Caecal bile acids in male C57BL/6J mice fed a high-fat diet or chow for 56 days

Male C57BL/6J mice, started at a young age, were fed either a high-fat diet or standard chow for 56 days, and caecal content was analysed with a targeted bile acid LC-MS/MS panel. This cohort also served as the reference for groups given antibiotics, an FXR agonist or dietary bile acids. Prolonged high-fat feeding produces diet-induced obesity in this strain.

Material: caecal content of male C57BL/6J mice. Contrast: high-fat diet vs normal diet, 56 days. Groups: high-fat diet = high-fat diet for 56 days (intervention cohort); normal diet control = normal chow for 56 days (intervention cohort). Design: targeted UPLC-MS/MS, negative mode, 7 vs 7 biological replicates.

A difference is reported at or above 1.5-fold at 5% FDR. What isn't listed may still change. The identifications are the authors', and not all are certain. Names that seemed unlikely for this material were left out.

Of 23 compounds compared, 9 were higher and none lower in “high-fat diet” than in “normal diet control”.

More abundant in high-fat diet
Cholic acid: 9.2-fold, 7/7 agree; 7-Ketolithocholic acid: 5.1-fold, 6/7 agree; Taurodeoxycholic acid: 4.1-fold, 7/7 agree; Taurocholic acid: 3.7-fold, 7/7 agree; Chenodeoxycholic acid: 3.5-fold, 7/7 agree; Deoxycholic acid: 2.8-fold, 7/7 agree; Taurochenodeoxycholic acid: 2.3-fold, 6/7 agree; Lithocholic acid: 1.9-fold, 7/7 agree; beta-Muricholic acid: 1.7-fold, 7/7 agree.

Cholic acid shows the largest rise. Taurine conjugates (taurodeoxycholic, taurocholic and taurochenodeoxycholic acid) and secondary bile acids such as deoxycholic and lithocholic acid are also higher, and 7-ketolithocholic acid rises as well. No decrease reached significance.